4-Hydroxynonenal glutathione

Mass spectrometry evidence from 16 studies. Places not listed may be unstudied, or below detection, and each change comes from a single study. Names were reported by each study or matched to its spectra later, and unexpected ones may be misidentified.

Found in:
- liver (Mus musculus) | 3 studies
- quadriceps muscle (Mus musculus) | 2 studies
- Ramos cells (Homo sapiens) | 1 study
- B cells (Homo sapiens) | 1 study
- B cells (Homo sapiens with Human gammaherpesvirus 4) | 1 study
- patient-derived xenograft tumor (Homo sapiens with Mus musculus) | 1 study
- breast tumor (Homo sapiens) | 1 study
- MCF-7 cells (Homo sapiens) | 1 study
- MDA-MB-231 cells (Homo sapiens) | 1 study
- Panc 10.05 cells (Homo sapiens) | 1 study
- gastrocnemius muscle (Mus musculus) | 1 study
- lung (Mus musculus) | 1 study
- lens (Mus musculus) | 1 study
- epididymal white adipose tissue (Mus musculus) | 1 study
- skeletal muscle (Mus musculus) | 1 study
- visceral white adipose tissue (Mus musculus) | 1 study
- cerebral cortex (Mus musculus) | 1 study
- embryonic fibroblasts (Mus musculus) | 1 study
- heart (Mus musculus) | 1 study
- heart (Sus scrofa) | 1 study

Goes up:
- high-fat diet vs standard diet, wild type — liver of adult male C57BL/6J mice — 3.1x (n=5)

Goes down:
- Pkm2 knockout (4-hydroxytamoxifen-induced Cre-ER) vs wild type — immortalized mouse embryonic fibroblasts (Pkm2 floxed, Cre-ER) — 2.1x (n=4)